TG 47:1

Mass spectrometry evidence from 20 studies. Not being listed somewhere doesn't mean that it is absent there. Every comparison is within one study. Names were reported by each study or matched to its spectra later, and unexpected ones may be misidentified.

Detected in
blood plasma (Homo sapiens) — 3 studies
whole body (Anopheles coluzzii with Plasmodium falciparum) — 1 study
young adult (Caenorhabditis elegans) — 1 study
adult (Caenorhabditis elegans) — 1 study
kidney marrow (Danio rerio) — 1 study
cultured cells (Emiliania huxleyi) — 1 study
peripheral blood mononuclear cells (Homo sapiens) — 1 study
Huh7 cells (Homo sapiens) — 1 study
skeletal muscle (Homo sapiens) — 1 study
heart left ventricle (Homo sapiens) — 1 study
urine (Homo sapiens) — 1 study
breast milk (Homo sapiens) — 1 study
esophageal squamous cell carcinoma cells (Homo sapiens) — 1 study
OVCAR-8 cells (Homo sapiens) — 1 study
blood serum (Homo sapiens) — 1 study
monocyte-derived macrophages (Homo sapiens with Mycobacterium tuberculosis) — 1 study
ovary (Mytilus edulis) — 1 study
testis (Mytilus edulis) — 1 study

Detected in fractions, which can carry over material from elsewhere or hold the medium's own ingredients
skin surface, fingerprint residue (Homo sapiens) — 1 study

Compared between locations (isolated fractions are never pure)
ovary vs testis, in Mytilus edulis: 3.1x higher (n=43)